Plasma metabolites in human chronic gallbladder carriers of Salmonella Paratyphi A versus non-carrier cholecystectomy patients

Patients in Nepal undergoing gallbladder removal gave blood, and culture of their bile identified those carrying Salmonella Paratyphi A, a cause of enteric fever that can persist silently in the gallbladder. Patients with sterile bile provide a surgical comparison group. Plasma metabolites were surveyed by two-dimensional gas chromatography–mass spectrometry after trimethylsilyl derivatization.

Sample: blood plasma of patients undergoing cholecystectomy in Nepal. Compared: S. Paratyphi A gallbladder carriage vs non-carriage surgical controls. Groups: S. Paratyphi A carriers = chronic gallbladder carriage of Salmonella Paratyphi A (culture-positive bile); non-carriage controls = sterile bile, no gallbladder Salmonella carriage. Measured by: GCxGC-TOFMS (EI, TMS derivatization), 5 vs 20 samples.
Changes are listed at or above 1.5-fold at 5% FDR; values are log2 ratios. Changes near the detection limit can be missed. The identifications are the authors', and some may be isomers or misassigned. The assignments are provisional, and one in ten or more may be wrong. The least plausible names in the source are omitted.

Of 76 compounds compared, 1 was higher and none lower in “S. Paratyphi A carriers” than in “non-carriage controls”.

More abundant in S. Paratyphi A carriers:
* Glycerol 3-phosphate: +1.2, 5/5 agree

Glycerol 3-phosphate, a link between glycolysis and glycerolipid synthesis, passes the significance threshold and is higher in carriers. The carrier group is small, so this difference is best treated as a lead, not a marker.